## Leaf surface metabolites of lettuce (Lactuca sativa) genotypes one day after mock inoculation, by GC-MS

Leaves of many cultivated lettuce genotypes were dipped in, and infiltrated with, sterile water containing the surfactant Silwet L-77 as a mock treatment. One day later each leaf's surface was rinsed, and the filter-sterilized rinse was profiled by gas chromatography–mass spectrometry. This material is the chemical environment that bacteria on the leaf surface encounter, and it serves as the control for inoculation with the foodborne pathogen Escherichia coli O157:H7.

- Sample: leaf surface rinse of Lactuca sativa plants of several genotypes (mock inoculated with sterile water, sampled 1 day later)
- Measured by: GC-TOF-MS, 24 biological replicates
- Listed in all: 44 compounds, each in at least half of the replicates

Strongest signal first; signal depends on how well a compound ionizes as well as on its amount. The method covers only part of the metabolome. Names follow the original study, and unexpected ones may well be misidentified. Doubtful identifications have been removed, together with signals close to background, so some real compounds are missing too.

- Pyroglutamic acid
- Fructose
- Malic acid
- Leucine
- Phosphate
- Serine
- Ethanolamine
- myo-Inositol
- Isoleucine
- Alanine
- Glucose
- Glycerol
- Phenylalanine
- Xylose
- Aspartic acid
- Quinic acid
- Tyrosine
- Succinic acid
- Valine
- Ribose
- Proline
- Threonine
- Lysine
- Shikimic acid
- Putrescine
- Tryptophan
- Methionine
- Glutamic acid
- Adenine
- Glycine
- Ornithine
- Urea
- Asparagine
- Nicotinic acid
- beta-Alanine
- Myristic acid
- Lactic acid
- Arachidic acid
- Erythronic acid
- Uridine
- Behenic acid
- Galacturonic acid
- Uracil
- 4-Hydroxybenzoic acid

Pyroglutamic acid ranks first, but in GC-MS it is largely formed from glutamine and glutamate during sample derivatization, so it partly stands for those. Fructose, glucose and malic acid are prominent, alongside free amino acids such as leucine, serine and isoleucine, and the shikimate-pathway acids quinic and shikimic acid.